Ser-Leu

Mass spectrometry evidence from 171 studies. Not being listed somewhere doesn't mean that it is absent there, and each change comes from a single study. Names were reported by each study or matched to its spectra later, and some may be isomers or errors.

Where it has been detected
- feces (Mus musculus); 23 studies
- feces (Homo sapiens); 11 studies
- colon contents (Mus musculus); 6 studies
- saliva (Homo sapiens); 4 studies
- liver (Mus musculus); 3 studies
- cecal contents (Mus musculus); 3 studies
- feces (Rattus norvegicus); 3 studies
- rumen fluid (Bos taurus); 2 studies
- cultured cells (Escherichia coli); 2 studies
- cecal contents (Gallus gallus); 2 studies
- blood serum (Homo sapiens); 2 studies
- blood plasma (Homo sapiens); 2 studies
- cultured cells (Klebsiella pneumoniae); 2 studies
- colon (Mus musculus); 2 studies
- rumen fluid (Ovis aries); 2 studies
- esophagus (Rattus norvegicus); 2 studies
- cultured cells (Staphylococcus aureus); 2 studies
- intestinal contents (Acrossocheilus fasciatus); 1 study
- salivary gland (Aedes aegypti); 1 study
- cultured cells (Alexandrium pacificum); 1 study
- feces (Andrias davidianus); 1 study
- whole body (Anopheles coluzzii with Plasmodium falciparum); 1 study
- hindgut (Apis mellifera); 1 study
- abdomen (Apis mellifera); 1 study
- whole plant (Arabidopsis thaliana); 1 study
- leaf (Arabidopsis thaliana); 1 study
- leaf (Arabidopsis thaliana with Pseudomonas syringae); 1 study
- polyp (Aurelia coerulea); 1 study
- polyp (Aurelia coerulea with Bacillus paramycoides); 1 study
- fruiting body (Auricularia heimuer); 1 study
- cultured cells (Bacillus siamensis); 1 study
- whole larva (Bombyx mori); 1 study
- liver (Bos grunniens); 1 study
- rumen fluid (Bos grunniens); 1 study
- jejunum (Bos grunniens); 1 study
- jejunum (Bos grunniens with Escherichia coli); 1 study
- jejunum (Bos grunniens with Escherichia coli with Pediococcus pentosaceus); 1 study
- jejunal contents (Bos taurus); 1 study
- blood serum (Bos taurus); 1 study
- leaf (Bougainvillea spectabilis); 1 study
- leaf (Camellia sinensis); 1 study
- skeletal muscle (Capra hircus); 1 study
- rumen fluid (Capra hircus); 1 study
- antler tip mesenchyme (Cervus nippon); 1 study
- cultured cells (Chlorella); 1 study
- cultured cells (Chlorella sp.); 1 study
- pistil (Clematis); 1 study
- CHO cells (Cricetulus griseus); 1 study
- intestine (Ctenopharyngodon idella); 1 study
- bulbil (Dioscorea polystachya); 1 study
- gut (Eisenia fetida); 1 study
- hepatopancreas (Eriocheir sinensis); 1 study
- fruit (Fragaria × ananassa); 1 study
- cecum (Gallus gallus); 1 study
- jejunal contents (Gallus gallus); 1 study
- liver (Gallus gallus); 1 study
- leaf (Glycine max); 1 study
- root (Glycine max); 1 study
- seed (Glycine max); 1 study
- stem (Glycine max); 1 study
- cultured cells (Hannaella zeae); 1 study
- cultured cells (Helicobacter pylori); 1 study
- HONE-1 cells (Homo sapiens); 1 study
- colorectal tumor (Homo sapiens); 1 study
- HepG2 cells (Homo sapiens); 1 study
- bronchoalveolar lavage fluid (Homo sapiens); 1 study
- HK-2 cells (Homo sapiens); 1 study
- diabetic foot ulcer (Homo sapiens with Staphylococcus aureus); 1 study
- breast milk (Homo sapiens); 1 study
- biliary organoids (Homo sapiens); 1 study
- leaf (Kandelia obovata); 1 study
- hemolymph plasma (Litopenaeus vannamei with Vibrio parahaemolyticus); 1 study
- hemolymph (Macrobrachium rosenbergii); 1 study
- hepatopancreas (Macrobrachium rosenbergii); 1 study
- intestinal contents (Micropterus salmoides); 1 study
- intestinal contents (Mus musculus); 1 study
- feces (Mus musculus with Romboutsia ilealis); 1 study
- blood serum (Mus musculus); 1 study
- hepatocellular carcinoma (Mus musculus); 1 study
- tumor-associated macrophages (Mus musculus); 1 study
- feces (Mus musculus with Saccharomyces boulardii); 1 study
- intestine (Mus musculus); 1 study
- subcutaneous adipose tissue (Mus musculus); 1 study
- colonic contents (Mus musculus); 1 study
- gut contents (Mus musculus); 1 study
- NIH-3T3 cells (Mus musculus); 1 study
- hippocampus (Mus musculus); 1 study
- leaf (Nicotiana tabacum); 1 study
- cultured cells (Nostoc sp.); 1 study
- longissimus dorsi muscle (Oryctolagus cuniculus); 1 study
- colonic contents (Ovis aries); 1 study
- feces (Ovis aries); 1 study
- longissimus dorsi muscle (Ovis aries); 1 study
- pod (Phaseolus vulgaris); 1 study
- flower (Piper sarmentosum); 1 study
- fruit (Piper sarmentosum); 1 study
- root (Piper sarmentosum); 1 study
- stem (Piper sarmentosum); 1 study
- cecal contents (Rattus norvegicus); 1 study
- colon (Rattus norvegicus); 1 study
- feces (Rhinolophus ferrumequinum); 1 study
- midgut (Sesamia inferens); 1 study
- liver (Silurus meridionalis); 1 study
- intestinal contents (Siniperca chuatsi); 1 study
- fruit (Solanum lycopersicum); 1 study
- cultured cells (Streptomyces clavuligerus); 1 study
- biceps femoris muscle (Sus scrofa); 1 study
- cecal content (Sus scrofa); 1 study
- colon contents (Sus scrofa); 1 study
- longissimus dorsi muscle (Sus scrofa); 1 study
- feces (Trachemys scripta elegans); 1 study
- cultured cells (Trichosporon asahii); 1 study
- anther (Triticum aestivum with Fusarium graminearum); 1 study
- mycelium (Verticillium dahliae); 1 study
- fermented mung bean sour liquid (microbial community with Vigna radiata); 1 study
- forest soil (microbial community); 1 study
- cultured cells (microbial community); 1 study

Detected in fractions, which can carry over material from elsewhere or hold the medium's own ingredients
- cultured cells, culture medium (Akkermansia muciniphila); 1 study
- cell suspension culture, soluble fraction (Arabidopsis thaliana); 1 study
- root apoplastic fluid, culture medium (Brassica rapa with Pseudomonas sp.); 1 study
- cultured cells, culture medium (Enterococcus faecium); 1 study
- gastric cancer organoids, culture medium (Homo sapiens); 1 study
- leaf surface, surface exudates (Lactuca sativa with Escherichia coli); 1 study
- cultured cells, culture medium (Limosilactobacillus fermentum); 1 study
- cultured cells, culture medium (Rhizopus microsporus); 1 study
- cultured cells, culture medium (Saccharomyces cerevisiae); 1 study
- cultured cells, culture medium (microbial community); 1 study
- synthetic bacterial community culture, culture medium (microbial community); 1 study

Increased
- fluconazole-resistant vs fluconazole-sensitive strain, both untreated — Trichosporon asahii yeast cells cultured in YPD medium — 4.4× (n=6)
- Dubosiella newyorkensis DSM103457 gavage vs PBS, both in L-NAME/high-salt hypertensive mice — colonic feces of mice — 2× (n=6)
- high-fat diet vs control diet — feces of mice — 12× (n=3)
- 6 h vs 1 h of fermentation — mung bean sour liquid, a traditionally fermented food — 1.5× (n=6)
- 24 h vs 1 h of fermentation — mung bean sour liquid, a traditionally fermented food — 2.6× (n=6)
- 12 h vs 1 h of fermentation — mung bean sour liquid, a traditionally fermented food — 1.5× (n=6)
- Ace2 knockout vs wild type — liver of C57BL/6J mice — 1.9× (n=5)

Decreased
- expansion stage (115 days) vs initiation stage (70 days) — bulbils of field-grown Tiegun yam (Dioscorea polystachya) — 2.3× (n=6)
- 15 ppt vs 1 ppt salinity, both with 100 µg/L norfloxacin — cells of the halotolerant microalga Chlorella sp. AMC-2 grown in synthetic aquaculture wastewater with 100 µg/L norfloxacin — 6.4× (n=3)
- β-eudesmol (0.5x MIC, 2 h) vs DMSO vehicle — Staphylococcus aureus ATCC 13565 cells grown in tryptic soy broth to mid-exponential phase — 1.9× (n=3)
- post-cholecystectomy diarrhea vs healthy — human stool — 2× (n=17)
- phenanthrene-9,10-dione (2 h) vs DMSO vehicle — human Hep-G2 hepatoblastoma cells — 1.7× (n=4)